Title: Metabolites identified in mouse colon contents by negative-mode LC-MS

This is untargeted LC-MS profiling, in negative ion mode, of colon contents from C57BL/6N mice. The mice drank purified water or water supplemented with magnesium at tap-water or mineral-water levels. They were gavaged with buffer, Salmonella Typhimurium SL1344, or a mutant lacking the type VI secretion system, a contact-dependent apparatus that bacteria use to inject toxins into competing microbes. Samples were taken 20 days after infection, and the list covers all conditions together.

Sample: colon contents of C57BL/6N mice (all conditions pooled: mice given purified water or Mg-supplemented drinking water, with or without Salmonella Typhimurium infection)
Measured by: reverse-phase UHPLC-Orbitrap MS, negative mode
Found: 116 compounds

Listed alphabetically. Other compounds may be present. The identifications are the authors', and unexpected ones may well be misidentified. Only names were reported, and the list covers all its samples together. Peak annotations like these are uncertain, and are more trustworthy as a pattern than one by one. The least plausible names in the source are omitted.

12-Ketochenodeoxycholic acid
13-HODE
2-Hydroxy-3-methylpentanoic acid
2-Hydroxybutyric acid
2-Hydroxyglutaric acid
3-(3-Hydroxyphenyl)propanoic acid
3-(3-Hydroxyphenyl)propionic acid sulfate
3-Methyl-2-oxovaleric acid
3-Ureidopropionic acid
4-Hydroxyphenylacetic acid
4-Hydroxyphenyllactic acid
7-Ketolithocholic acid
Acetylglycine
Aconitic acid
Ala-Ala
Ala-Glu
Allantoin
Asn-Ile
Asn-Val
Asparagine
Aspartic acid
Azelaic acid
Citric acid
Citrulline
Daidzein 4'-sulfate
dAMP
dCMP
Deoxycholic acid
Deoxyguanosine
Deoxyuridine
dGMP
Dihydrocaffeic acid
Enterodiol
Enterolactone
Ferulic acid
Fucose
Fumaric acid
gamma-Glu-Leu
Genistein
Glu-Leu
Glu-Phe
Glu-Val
Glutamic acid
Glutamine
Gly-Leu
Glyceric acid
Glycerophosphoethanolamine
Guanosine
Hippuric acid
Hyp-Pro
Ile-Glu
Ile-Phe
Ile-Pro
Ile-Val
Indolelactic acid
Indoxyl sulfate
Inosine
Isodeoxycholic acid
Ketoleucine
Kynurenic acid
Leu-Ala
Leu-Ser
LPC 18:2
LPE 14:0
LPE 18:0
LPE 18:1
LPE 18:2
LPG 16:0
LPG 18:0
LPG 18:1
LPI 16:0
Malic acid
Met-Glu
N-Acetylalanine
N-Acetylaspartic acid
N-Acetylglutamic acid
N-Acetylleucine
N-Acetylneuraminic acid
N-Acetylphenylalanine
N-Acetyltyrosine
N-Acetylvaline
N2-Acetyllysine
Nicotinic acid
Orotic acid
p-Cresol sulfate
Pantothenic acid
Phenol sulfate
Phenylacetic acid
Phenylpyruvic acid
Phosphate
Pimelic acid
Pro-Glu
Pseudouridine
Quinic acid
Ser-Leu
Serine
Sorbitol
Stercobilin
Suberic acid
Succinic acid
Taurine
Thr-Ala
Thr-Leu
Thr-Phe
Tryptophan
Tyr-Glu
Uridine
Val-Asp
Val-Glu
Val-Ile
Val-Leu
Val-Phe
Val-Ser
Valine
Xanthosine
Xanthurenic acid

The names span host and microbial sources: secondary bile acids such as deoxycholic and 7-ketolithocholic acid, bacterial aromatic products such as phenylacetic acid, p-cresol sulfate and indoxyl sulfate, and the bile pigment breakdown product stercobilin. Soy isoflavones (genistein, daidzein sulfate) and the lignan metabolites enterodiol and enterolactone come from plant material in the chow. Dipeptides are numerous, but their residue order and isobaric residues such as leucine and isoleucine cannot be told apart reliably by mass alone.